== Hyperoside ==

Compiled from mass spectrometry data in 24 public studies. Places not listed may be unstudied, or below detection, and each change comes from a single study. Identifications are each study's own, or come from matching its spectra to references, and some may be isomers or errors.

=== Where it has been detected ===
  leaf (Camellia sinensis) [3 studies]
  leaf (Vitis vinifera) [2 studies]
  seed (Amaranthus caudatus) [1 study]
  seed (Amaranthus cruentus) [1 study]
  inflorescence (Cannabis sativa) [1 study]
  pistil (Clematis) [1 study]
  needle (Cryptomeria fortunei) [1 study]
  leaf (Epimedium brevicornu) [1 study]
  leaf (Epimedium brevicornu with Aspergillus cristatus) [1 study]
  floral nectar (Eriobotrya japonica) [1 study]
  honey (Eriobotrya japonica) [1 study]
  leaf (Espeletia spp.) [1 study]
  bud (Lycium barbarum) [1 study]
  flower bud (Malus domestica) [1 study]
  leaf (Populus deltoides) [1 study]
  phloem (Populus deltoides) [1 study]
  in vitro shoots (Populus nigra) [1 study]
  berry (Ribes nigrum) [1 study]
  leaf (Smallanthus sonchifolius) [1 study]
  whole plant (Spirodela polyrhiza) [1 study]
  seed (Ulmus parvifolia) [1 study]
  wine (Vitis vinifera) [1 study]
  cane (Vitis vinifera) [1 study]
  pasture forage (microbial community) [1 study]

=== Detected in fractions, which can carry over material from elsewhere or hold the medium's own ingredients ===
  fruit, extracellular vesicles (Hippophae rhamnoides) [1 study]

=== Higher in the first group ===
  after vs before solid-state fermentation with Aspergillus cristatus — Epimedium brevicornu leaf material for solid-state fermentation — 4.1× (n=3)
  90 days vs 15 days after sprouting — leaves of field-grown Smallanthus sonchifolius (yacón) plants — 330× (n=3)
  cultivar Emerald Tassels vs Coral Fountain — mature grains of Amaranthus caudatus — 4.9× (n=3)

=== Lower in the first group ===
  loquat honey vs loquat nectar — mature loquat (Eriobotrya japonica) honey made by honey bees vs floral nectar of loquat (Eriobotrya japonica) — 1.6× (n=3)